## Fecal metabolites of mice gavaged with Romboutsia ilealis on a standard diet (negative ion mode)

Male C57BL/6 mice on a standard chow diet received a daily oral gavage of live Romboutsia ilealis for two weeks, and fecal pellets were then collected. Romboutsia ilealis is an anaerobic gut bacterium of the family Peptostreptococcaceae, first isolated from the rodent small intestine, that the study links to obesity. Metabolites were profiled by reverse-phase LC-MS/MS in negative ion mode.

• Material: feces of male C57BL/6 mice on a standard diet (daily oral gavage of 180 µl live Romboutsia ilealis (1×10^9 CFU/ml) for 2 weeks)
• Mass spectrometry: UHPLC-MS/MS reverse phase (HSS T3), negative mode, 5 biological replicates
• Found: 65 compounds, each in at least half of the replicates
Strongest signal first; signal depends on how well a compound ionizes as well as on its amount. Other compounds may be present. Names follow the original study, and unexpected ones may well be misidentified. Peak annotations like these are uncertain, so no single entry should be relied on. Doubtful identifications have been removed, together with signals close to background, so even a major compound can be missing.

rank	compound
1	Cholic acid
2	Cer 18:1;O2/16:0
3	Deoxycholic acid
4	12alpha-Hydroxy-3-oxo-5beta-cholanoic acid
5	3-Oxocholic acid
6	3-(3-Hydroxyphenyl)propanoic acid
7	Maltose
8	Xanthine
9	LPE 16:0
10	Maltotriose
11	Mesobilirubinogen
12	Uridine
13	Enterolactone
14	Taurine
15	Deoxyinosine
16	12,13-DiHOME
17	Deoxyuridine
18	LPE 18:1
19	Inosine
20	7alpha,12alpha-Dihydroxy-3-oxochol-4-en-24-oic acid
21	Suberic acid
22	Nicotinic acid
23	Stercobilin
24	Deoxyguanosine
25	N-Acetylglutamic acid
26	Tyrosine
27	4-Pyridoxic acid
28	FA 22:6
29	LPE 18:2
30	Citrulline
31	FA 22:5
32	N-Acetylmethionine
33	N-Acetylneuraminic acid
34	Guanosine
35	LPC 18:0
36	13-HODE
37	Malic acid
38	13-OxoODE
39	Riboflavin
40	N-Palmitoylglycine
41	Myristoylglycine
42	Dihydrogenistein
43	5-Methyluridine
44	Tryptophan
45	Enterodiol
46	gamma-Glu-Leu
47	N-Acetylphenylalanine
48	Uric acid
49	N-Acetylalanine
50	N-Acetylleucine
51	N-Acetylvaline
52	N-Acetylproline
53	Xanthosine
54	N-Acetylglutamine
55	N-Acetyllysine
56	N2-Acetylornithine
57	dTMP
58	Glutaric acid
59	Hydroxyphenyllactic acid
60	Threonic acid
61	Xanthurenic acid
62	Val-Ile
63	Glyceric acid
64	3-Methylhistidine
65	Imidazolepropionic acid

Bile acids lead the list, with cholic acid far ahead of deoxycholic acid and the oxo-cholanoic acids, and the ceramide Cer 18:1;O2/16:0 ranks second. Microbial products of dietary phenolics are also prominent, including 3-(3-hydroxyphenyl)propanoic acid and enterolactone.